## Metabolites in wild-type C57BL/6J mouse liver (negative-ion reverse-phase LC-MS)

Livers from wild-type C57BL/6J mice were perfused with buffer to clear blood, snap-frozen and extracted with cold methanol, acetonitrile and water. The extract was profiled by untargeted reverse-phase LC-MS in negative ion mode. These animals served as controls for mice lacking ACE2, the enzyme that converts angiotensin II to angiotensin-(1-7).

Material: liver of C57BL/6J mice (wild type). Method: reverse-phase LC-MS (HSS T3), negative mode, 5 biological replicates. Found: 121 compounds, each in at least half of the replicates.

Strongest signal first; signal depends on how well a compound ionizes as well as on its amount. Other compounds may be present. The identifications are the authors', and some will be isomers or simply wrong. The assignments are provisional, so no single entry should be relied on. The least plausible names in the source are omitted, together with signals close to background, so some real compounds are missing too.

| name | detected in |
| --- | --- |
| LPC 16:0 | 5/5 |
| LPI 20:4 | 5/5 |
| LPC 18:0 | 5/5 |
| Fructose | 5/5 |
| Inosine | 5/5 |
| LPE 22:6 | 5/5 |
| Cholesterol sulfate | 5/5 |
| LPE 20:4 | 5/5 |
| LPI 16:0 | 5/5 |
| LPE 18:0 | 5/5 |
| LPC 17:0 | 5/5 |
| Gluconic acid | 5/5 |
| LPC 18:2 | 5/5 |
| LPC 22:6 | 5/5 |
| Taurine | 5/5 |
| LPC 18:1 | 5/5 |
| LPC 20:4 | 5/5 |
| LPE 18:1 | 5/5 |
| FAD | 5/5 |
| Malic acid | 5/5 |
| PE 18:0_20:4 | 5/5 |
| UMP | 5/5 |
| Uridine | 5/5 |
| Glucose 6-phosphate | 5/5 |
| LPC 16:1 | 5/5 |
| LPE 18:2 | 5/5 |
| Xanthine | 5/5 |
| Glutaric acid | 5/5 |
| IMP | 5/5 |
| Citric acid | 5/5 |
| LPC 20:3 | 5/5 |
| Glutamic acid | 5/5 |
| LPI 18:2 | 5/5 |
| Ribose 1-phosphate | 5/5 |
| Pseudouridine | 5/5 |
| LPC 18:3 | 5/5 |
| Succinic acid | 5/5 |
| 2-Hydroxyglutaric acid | 5/5 |
| N-Acetylglutamic acid | 5/5 |
| GMP | 5/5 |
| NAD+ | 5/5 |
| LPC 20:5 | 5/5 |
| PE 18:1_18:2 | 5/5 |
| LPC 22:5 | 5/5 |
| Pyroglutamic acid | 5/5 |
| LPE 20:3 | 5/5 |
| N-Glycolylneuraminic acid | 5/5 |
| Isovalerylglycine | 5/5 |
| 4-Acetamidobutanoic acid | 5/5 |
| alpha-Muricholic acid | 5/5 |
| Glutamine | 5/5 |
| EPA | 5/5 |
| LPE 17:0 | 5/5 |
| LPC O-16:0 | 5/5 |
| UDP-glucose | 5/5 |
| Hypoxanthine | 5/5 |
| Indoxyl sulfate | 5/5 |
| 4'-Phosphopantothenic acid | 5/5 |
| 12,13-DiHOME | 5/5 |
| Pro-Gln | 5/5 |
| N-Acetylalanine | 5/5 |
| S-Adenosylhomocysteine | 5/5 |
| FMN | 5/5 |
| Pantothenic acid | 5/5 |
| Histidine | 5/5 |
| Oleic acid | 5/5 |
| gamma-Glu-Leu | 5/5 |
| N-Acetylneuraminic acid | 5/5 |
| Aspartic acid | 5/5 |
| Deoxycytidine | 5/5 |
| Cysteine | 5/5 |
| Riboflavin | 5/5 |
| Palmitic acid | 5/5 |
| LPC 20:2 | 5/5 |
| Phosphate | 5/5 |
| Phenol sulfate | 5/5 |
| Suberic acid | 5/5 |
| Glycerophosphocholine | 5/5 |
| N-Acetylglucosamine 6-phosphate | 5/5 |
| Docosapentaenoic acid | 5/5 |
| CMP | 5/5 |
| 2-Hydroxy-3-methylbutyric acid | 5/5 |
| Glucosamine 6-phosphate | 5/5 |
| Uric acid | 5/5 |
| gamma-Glu-Gly | 5/5 |
| LPE 22:4 | 5/5 |
| Glyceric acid | 5/5 |
| Thymidine | 5/5 |
| gamma-Glu-Cys | 5/5 |
| Indolelactic acid | 5/5 |
| Pantetheine | 5/5 |
| 4-Pyridoxic acid | 5/5 |
| Pyridoxal 5'-phosphate | 5/5 |
| NADH | 5/5 |
| Sulfate | 5/5 |
| UDP-glucuronic acid | 5/5 |
| Dihomo-gamma-linolenic acid | 5/5 |
| Sorbitol | 5/5 |
| Asparagine | 5/5 |
| Cytidine | 5/5 |
| Phenylalanine | 5/5 |
| Ser-Leu | 5/5 |
| CDP-choline | 5/5 |
| alpha-Linolenic acid | 5/5 |
| MG 18:1 | 5/5 |
| Phe-Leu | 5/5 |
| Chenodeoxycholic acid | 5/5 |
| NADP+ | 5/5 |
| Palmitoleic acid | 5/5 |
| Ile-Val | 5/5 |
| Fructose 1,6-bisphosphate | 5/5 |
| UDP | 5/5 |
| Stearic acid | 5/5 |
| MG 18:2 | 5/5 |
| Biliverdin | 5/5 |
| Tyrosine | 5/5 |
| Ala-Leu | 5/5 |
| Ala-Pro | 5/5 |
| gamma-Glu-Val | 5/5 |
| Lys-Gly | 5/5 |
| 7-Ketolithocholic acid | 4/5 |

Lysophospholipids lead the list, especially lysophosphatidylcholines, lysophosphatidylethanolamines and lysophosphatidylinositols, which ionize readily in this mode. Central-carbon and nucleotide intermediates also appear, including glucose 6-phosphate, malate, citrate, UMP and IMP, along with taurine, cholesterol sulfate and the mouse bile acid alpha-muricholic acid. Signal intensity in an untargeted run reflects how well each compound ionizes as well as how much of it is present.